**Small molecules in vaginal swabs from postmenopausal women with stage III–IV pelvic organ prolapse (HILIC, positive ion mode)**

Swabs were taken from the posterior vaginal fornix of postmenopausal women with severe (stage III or IV) pelvic organ prolapse, a condition in which the pelvic organs descend into or beyond the vagina. Samples come from before and during treatment with either a pessary, a removable device that supports the prolapsed organs, or surgical repair, and are pooled here. Polar metabolites were extracted and profiled by hydrophilic-interaction chromatography with mass spectrometry in positive ion mode.

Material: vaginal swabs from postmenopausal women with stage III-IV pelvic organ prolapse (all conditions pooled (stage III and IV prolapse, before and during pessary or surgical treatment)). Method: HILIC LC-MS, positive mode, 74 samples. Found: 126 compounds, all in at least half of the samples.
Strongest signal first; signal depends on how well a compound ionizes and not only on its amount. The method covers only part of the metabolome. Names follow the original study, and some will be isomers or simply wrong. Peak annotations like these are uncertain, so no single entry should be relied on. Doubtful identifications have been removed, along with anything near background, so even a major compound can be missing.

1. Sphingosine
2. Choline
3. SM 18:1;O2/16:0
4. CAR 2:0
5. PC 14:0_18:1
6. Phenylalanine
7. Proline
8. LPC 18:1
9. Sphinganine
10. 2-Methylbutyrylcarnitine
11. LPC 16:0
12. PE P-18:1/20:4
13. CAR 3:0
14. Arginine
15. CAR 4:0
16. LPE 18:1
17. LPC 18:2
18. Palmitoleoyl ethanolamide
19. Citrulline
20. Pyroglutamic acid; seen in 73 of 74
21. CAR 16:0
22. Tryptophan
23. Carnitine
24. N-Acetylputrescine
25. Tyramine; seen in 69 of 74
26. 5-Aminopentanoic acid
27. Thr-Ile
28. CAR 18:0
29. Adenosine
30. Val-Val
31. Phe-Ile
32. 5'-Methylthioadenosine
33. Pro-Val
34. CAR 18:1
35. Phe-Pro
36. Histidine
37. Histamine
38. Methionine sulfoxide
39. Creatinine
40. LPE 18:2
41. Phosphocholine
42. Val-Ala
43. ADMA
44. Pro-Ala
45. N1-Acetylspermidine
46. LPE 18:0; seen in 73 of 74
47. Glutamine
48. Methionine
49. Pro-Pro
50. Ornithine
51. CAR 14:0
52. Thr-Phe
53. CAR 18:2; seen in 73 of 74
54. LPE 16:0
55. Thr-Arg
56. CAR 16:1
57. Glycerophosphoethanolamine
58. Phe-Ala
59. N-Acetylcadaverine
60. Val-Trp
61. Asparagine
62. Thr-Leu
63. Val-Tyr
64. Lysine
65. Nicotinamide; seen in 70 of 74
66. Ser-Phe
67. Val-Lys
68. GABA
69. Tyr-Pro
70. CAR 14:1
71. N-Acetylneuraminic acid
72. Phe-Gly
73. Tyr-Phe
74. 3-Methylhistidine
75. CAR 6:0
76. CAR 12:0
77. Val-Met
78. Pro-Arg; seen in 72 of 74
79. Trp-Leu
80. Nicotinic acid; seen in 71 of 74
81. Thr-Ser
82. Val-Asp
83. Trp-Phe
84. Tyr-Thr; seen in 66 of 74
85. Pro-Gln; seen in 69 of 74
86. Thr-Pro
87. CAR 8:0
88. NAD+
89. CAR 10:0
90. Pro-Hyp; seen in 59 of 74
91. Thr-Tyr; seen in 70 of 74
92. Trp-Ala
93. Adenine
94. Ser-Pro
95. 1-Methylhistidine
96. 4-Guanidinobutanoic acid; seen in 73 of 74
97. Glycerophosphocholine
98. Tyr-Gly
99. Trp-Pro; seen in 60 of 74
100. Thr-Trp
101. Trp-Val; seen in 68 of 74
102. Pro-Met; seen in 73 of 74
103. Cholesterol
104. Val-Pro; seen in 73 of 74
105. Deoxyadenosine; seen in 72 of 74
106. 4-Acetamidobutanoic acid
107. Thr-Ala
108. S-Adenosylmethionine
109. Thr-Thr
110. 4-Pyridoxic acid
111. Phe-Asn
112. Thr-Met; seen in 72 of 74
113. Glycine
114. Ser-Tyr
115. Tyr-Asn; seen in 69 of 74
116. Trp-Tyr; seen in 72 of 74
117. Ser-Asp
118. Trp-Ser; seen in 72 of 74
119. Cytosine; seen in 64 of 74
120. Tyr-Tyr; seen in 69 of 74
121. Aspartic acid
122. CMP; seen in 71 of 74
123. Kynurenine; seen in 73 of 74
124. Trp-Thr; seen in 62 of 74
125. Trp-Asn; seen in 55 of 74
126. ADP; seen in 71 of 74

Sphingoid bases and sphingomyelin rank at the top, alongside choline, acetylcarnitine and a series of short- and long-chain acylcarnitines, lysophospholipids, free amino acids and many dipeptides. Amines often tied to vaginal bacterial metabolism, including tyramine, N-acetylputrescine and N-acetylcadaverine, also appear. A swab collects a mix of shed epithelial cells, secretions and microbes, and this list spans all stages, treatments and time points, so it describes the general material and not any one clinical state. Because women were sampled repeatedly over the course of treatment, the replicates include repeat swabs from the same individuals and come from fewer women than their number suggests.